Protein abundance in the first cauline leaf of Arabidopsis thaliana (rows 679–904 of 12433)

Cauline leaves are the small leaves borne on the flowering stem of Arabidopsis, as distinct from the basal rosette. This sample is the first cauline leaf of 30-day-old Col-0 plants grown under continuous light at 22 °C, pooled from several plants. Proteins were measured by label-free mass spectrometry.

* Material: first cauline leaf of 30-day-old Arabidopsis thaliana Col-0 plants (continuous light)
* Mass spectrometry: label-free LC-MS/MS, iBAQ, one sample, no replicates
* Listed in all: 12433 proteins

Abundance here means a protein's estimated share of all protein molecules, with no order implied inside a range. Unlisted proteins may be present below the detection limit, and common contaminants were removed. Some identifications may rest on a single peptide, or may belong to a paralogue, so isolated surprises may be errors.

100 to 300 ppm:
Gene name	Protein
AAC2	ADP,ATP carrier protein 2, mitochondrial
AAE7	Acetate/butyrate--CoA ligase AAE7, peroxisomal
accD	Acetyl-coenzyme A carboxylase carboxyl transferase subunit beta, chloroplastic
ACLB-2	ATP-citrate synthase beta chain protein 2
ACR12	ACT domain-containing protein ACR12
AGAL1	Alpha-galactosidase 1
ALDH5F1	Succinate-semialdehyde dehydrogenase, mitochondrial
ALEU	Thiol protease aleurain
AMC4	Metacaspase-4
ANN1	Annexin D1
APS4	ATP sulfurylase 4, chloroplastic
APT3	Adenine phosphoribosyltransferase 3
APX3	L-ascorbate peroxidase 3
ARL8A	ADP-ribosylation factor-like protein 8a
At1g04170	protein-synthesizing GTPase
At1g08110	Lactoylglutathione lyase
At1g09640	Probable elongation factor 1-gamma 1
At1g13930	Nodulin-related protein 2
At1g15320	Seed dormancy control protein
At1g21680	DPP6 N-terminal domain-like protein
At1g23130	At1g23130/T26J12_10
At1g24360	3-oxoacyl-[acyl-carrier-protein] reductase, chloroplastic
At1g29880	Glycine--tRNA ligase, mitochondrial 1
At1g60710	Probable aldo-keto reductase 4
At1g70730	Probable phosphoglucomutase, cytoplasmic 2
At1g70820	phosphoglucomutase (alpha-D-glucose-1,6-bisphosphate-dependent)
At1g73230	Nascent polypeptide-associated complex subunit beta
At1g80480	CobW C-terminal domain-containing protein
At2g20360	NADH dehydrogenase [ubiquinone] 1 alpha subcomplex subunit 9, mitochondrial
At2g21250	NAD(P)-linked oxidoreductase superfamily protein
At2g21620	(thale cress) hypothetical protein
At2g21870	Probable ATP synthase 24 kDa subunit, mitochondrial
At2g21960	Expressed protein
At2g22230	3-hydroxyacyl-[acyl-carrier-protein] dehydratase
At2g31390	Probable fructokinase-1
At2g32520	Alpha/beta-Hydrolases superfamily protein
At2g39080	Uncharacterized protein At2g39080
At2g43590	Endochitinase At2g43590
At2g44050	6,7-dimethyl-8-ribityllumazine synthase, chloroplastic
At2g44210	At2g44210/F4I1.2
At3g05730	Defensin-like protein 205
AT3G07480	
At3g16530	Lectin-like protein At3g16530
AT3G47800	
At3g49470	Nascent polypeptide-associated complex subunit alpha-like protein 2
AT3G52500	
AT3G53990	
At3g58140	Phenylalanine--tRNA ligase, chloroplastic/mitochondrial
At3g62120	Proline--tRNA ligase, cytoplasmic
At4g02580	NADH dehydrogenase [ubiquinone] flavoprotein 2, mitochondrial
At4g09040	Uncharacterized protein AT4g09040
At4g09670	Uncharacterized oxidoreductase At4g09670
At4g10300	(S)-ureidoglycine aminohydrolase cupin domain-containing protein
AT4G12290	
AT4G16450	
At4g18810	NAD(P)-binding Rossmann-fold superfamily protein
At4g20830	Berberine bridge enzyme-like 19
At4g21580	Enoyl reductase (ER) domain-containing protein
At4g31530	NAD(P)-binding domain-containing protein
At4g34450	Coatomer subunit gamma
At4g38220	N-acyl-aliphatic-L-amino acid amidohydrolase
AT5G03880	
AT5G08060	
At5g08300	Succinate--CoA ligase [ADP-forming] subunit alpha-1, mitochondrial
At5g13980	Probable alpha-mannosidase At5g13980
At5g19240	Uncharacterized GPI-anchored protein At5g19240
At5g19370	Rhodanese-like/PpiC domain-containing protein 12, chloroplastic
At5g42100	Glucan endo-1,3-beta-glucosidase 10
At5g47190	Large ribosomal subunit protein bL19cy
At5g56260	Putative 4-hydroxy-4-methyl-2-oxoglutarate aldolase 3
AT5G62350	
ATHX	Thioredoxin X, chloroplastic
ATOZI1	
ATX1	Copper transport protein ATX1
AXS2	UDP-D-apiose/UDP-D-xylose synthase 2
BGAL6	Beta-galactosidase 6
BSD2	Protein BUNDLE SHEATH DEFECTIVE 2, chloroplastic
BTF3	Basic transcription factor 3
CAC3	Acetyl-coenzyme A carboxylase carboxyl transferase subunit alpha, chloroplastic
CATHB3	Cathepsin B-like protease 3
CBR2	NADH-cytochrome b5 reductase-like protein
CCB1	Protein COFACTOR ASSEMBLY OF COMPLEX C SUBUNIT B CCB1, chloroplastic
CCOAOMT1	Caffeoyl-CoA O-methyltransferase 1
CHI	Endochitinase CHI
clpP1	Chloroplastic ATP-dependent Clp protease proteolytic subunit 1
CLPP6	ATP-dependent Clp protease proteolytic subunit 6, chloroplastic
CLPR3	ATP-dependent Clp protease proteolytic subunit-related protein 3, chloroplastic
CLPR4	ATP-dependent Clp protease proteolytic subunit-related protein 4, chloroplastic
CML13	Probable calcium-binding protein CML13
COX2	Cytochrome c oxidase subunit 2
CRRSP38	Cysteine-rich repeat secretory protein 38
CRT1	Calreticulin-1
CRT3	Calreticulin-3
CSY4	Citrate synthase 4, mitochondrial
CYN	Cyanate hydratase
CYP28	Peptidyl-prolyl cis-trans isomerase CYP28, chloroplastic
CYP74A	Allene oxide synthase, chloroplastic
CYP79F1	Dihomomethionine N-hydroxylase
CYS4	Cysteine proteinase inhibitor 4
CYT1	Mannose-1-phosphate guanylyltransferase 1
CYTB5-C	Cytochrome B5 isoform C
CYTB5-D	Cytochrome B5 isoform D
CYTB5-E	Cytochrome b5 isoform E
DAPF	Diaminopimelate epimerase, chloroplastic
DCD	Bifunctional D-cysteine desulfhydrase/1-aminocyclopropane-1-carboxylate deaminase, mitochondrial
DEGP2	Protease Do-like 2, chloroplastic
DHAD	Dihydroxy-acid dehydratase, chloroplastic
DJ1B	Protein DJ-1 homolog B
DPE2	4-alpha-glucanotransferase DPE2
EMB1144	Chorismate synthase, chloroplastic
EMB1467	NADH dehydrogenase [ubiquinone] iron-sulfur protein 1, mitochondrial
FBA3	Fructose-bisphosphate aldolase 3, chloroplastic
FKBP13	Peptidyl-prolyl cis-trans isomerase FKBP13, chloroplastic
FKBP19	Peptidyl-prolyl cis-trans isomerase FKBP19, chloroplastic
FPS1	Farnesyl pyrophosphate synthase 1, mitochondrial
GAMMACA3	Gamma carbonic anhydrase 3, mitochondrial
GAMMACAL1	Gamma carbonic anhydrase-like 1, mitochondrial
GASA1	Gibberellin-regulated protein 1
GBSS1	Granule-bound starch synthase 1, chloroplastic/amyloplastic
GDI1	Guanosine nucleotide diphosphate dissociation inhibitor 1
GGH2	Gamma-glutamyl hydrolase 2
GLYR2	Glyoxylate/succinic semialdehyde reductase 2, chloroplastic
GRXS16	Bifunctional monothiol glutaredoxin-S16, chloroplastic
GSA1	Glutamate-1-semialdehyde 2,1-aminomutase 1, chloroplastic
GSTU13	Glutathione S-transferase U13
HEME1	Uroporphyrinogen decarboxylase 1, chloroplastic
HOL1	Thiocyanate methyltransferase 1
HSK	Homoserine kinase
HSP70-14	Heat shock 70 kDa protein 14
HSP70-3	Heat shock 70 kDa protein 3
ISPF	2-C-methyl-D-erythritol 2,4-cyclodiphosphate synthase, chloroplastic
ISPG	4-hydroxy-3-methylbut-2-en-1-yl diphosphate synthase (ferredoxin), chloroplastic
KAB1	Probable voltage-gated potassium channel subunit beta
LIP2	Octanoyltransferase LIP2, mitochondrial
LLP	Lectin-like protein
LTA2	Dihydrolipoyllysine-residue acetyltransferase component 4 of pyruvate dehydrogenase complex, chloroplastic
LYSA2	Diaminopimelate decarboxylase 2, chloroplastic
MAP1B	Methionine aminopeptidase 1B, chloroplastic
MFP1	MAR-binding filament-like protein 1
MOD1	Enoyl-[acyl-carrier-protein] reductase [NADH], chloroplastic
MSR4	Peptide methionine sulfoxide reductase A4, chloroplastic
MSRB2	Peptide methionine sulfoxide reductase B2, chloroplastic
NAD-ME1	NAD-dependent malic enzyme 1, mitochondrial
NAD-ME2	NAD-dependent malic enzyme 2, mitochondrial
NAGK	Acetylglutamate kinase, chloroplastic
NCL	Sodium/calcium exchanger NCL
ndhO	NAD(P)H-quinone oxidoreductase subunit O, chloroplastic
NHL3	NDR1/HIN1-like protein 3
OEP24B	Outer envelope pore protein 24B, chloroplastic
OSCA3.1	Hyperosmolality-gated Ca2+ permeable channel 3.1
PAB2	Polyadenylate-binding protein 2
PAD1	Proteasome subunit alpha type-7-A
PAE1	Proteasome subunit alpha type-5-A
PAE11	Pectin acetylesterase 11
PAI1	N-(5'-phosphoribosyl)anthranilate isomerase 1, chloroplastic
PAP4	Probable plastid-lipid-associated protein 4, chloroplastic
PATL2	Patellin-2
PBF1	Proteasome subunit beta type-1
PDF2.2	Defensin-like protein 2
PDF2.3	Defensin-like protein 1
PDIL1-4	Protein disulfide isomerase-like 1-4
PGD1	6-phosphogluconate dehydrogenase, decarboxylating 1, chloroplastic
PGI1	Glucose-6-phosphate isomerase 1, chloroplastic
PGM1	2,3-bisphosphoglycerate-independent phosphoglycerate mutase 1
PHB3	Prohibitin-3, mitochondrial
PHS1	Alpha-glucan phosphorylase 1
PIP1-1	Aquaporin PIP1-1
PIP2-4	Probable aquaporin PIP2-4
PIP2-6	Probable aquaporin PIP2-6
PLAT2	PLAT domain-containing protein 2
PMDH1	Malate dehydrogenase 1, peroxisomal
PNSL1	Photosynthetic NDH subunit of lumenal location 1, chloroplastic
POP2	Gamma-aminobutyrate transaminase POP2, mitochondrial
PORB	Protochlorophyllide reductase B, chloroplastic
PP2A4	Serine/threonine-protein phosphatase PP2A-4 catalytic subunit
PUB6	U-box domain-containing protein 6
PUMP1	Mitochondrial uncoupling protein 1
PURA	Adenylosuccinate synthetase, chloroplastic
PXG3	Probable peroxygenase 3
PYD1	Dihydropyrimidine dehydrogenase (NADP(+)), chloroplastic
RABG3F	Ras-related protein RABG3f
RER4	Protein RETICULATA-RELATED 4, chloroplastic
RIC7	
RPL27	Large ribosomal subunit protein bL27c
RPL28C	Large ribosomal subunit protein eL28y
RPL38A	Large ribosomal subunit protein eL38z/eL38y
RPL4A	Large ribosomal subunit protein uL4z
RPL7B	Large ribosomal subunit protein uL30y
RPN11	26S proteasome non-ATPase regulatory subunit 14 homolog
RPP2C	Large ribosomal subunit protein P2x
RPS10C	Small ribosomal subunit protein eS10x
RPS13	Small ribosomal subunit protein uS13c
RPS15A	Small ribosomal subunit protein uS19u
RPS16-1	Small ribosomal subunit protein bS16cy
RPS24A	Small ribosomal subunit protein eS24z
RPS26B	Small ribosomal subunit protein eS26z
RPS28C	Small ribosomal subunit protein eS28x
RPS2B	Small ribosomal subunit protein uS5y/uS5u/uS5v
rps7-A	Small ribosomal subunit protein uS7cz/uS7cy
RPT1A	26S proteasome regulatory subunit 7 homolog A
SAR1A	Small COPII coat GTPase SAR1A
SCPL46	Serine carboxypeptidase-like 46
SDH6	Succinate dehydrogenase subunit 6, mitochondrial
SDRA	Short-chain dehydrogenase/reductase SDRA
SFR2	Galactolipid galactosyltransferase SFR2, chloroplastic
SMD1B	Small nuclear ribonucleoprotein SmD1b
SPP2	Probable sucrose-phosphatase 2
SSU2	3-isopropylmalate dehydratase small subunit 2
STIC2	Nucleoid-associated protein At2g24020, chloroplastic
STN7	Serine/threonine-protein kinase STN7, chloroplastic
SUR1	S-alkyl-thiohydroximate lyase SUR1
SYT1	Synaptotagmin-1
TGG3	Putative myrosinase 3
TIF3F1	Eukaryotic translation initiation factor 3 subunit F
TIF3I1	Eukaryotic translation initiation factor 3 subunit I
TIL	Temperature-induced lipocalin-1
TPP2	Tripeptidyl-peptidase 2
UCR1-1	Cytochrome b-c1 complex subunit Rieske-1, mitochondrial
UEV1C	Ubiquitin-conjugating enzyme E2 variant 1C
VDAC4	Mitochondrial outer membrane protein porin 4
VDE1	Violaxanthin de-epoxidase, chloroplastic
VHA-D	V-type proton ATPase subunit D
VHA-d2	V-type proton ATPase subunit d2
VHA-G1	V-type proton ATPase subunit G1
VHA-H	V-type proton ATPase subunit H
WIN1	Acetylornithine aminotransferase, chloroplastic/mitochondrial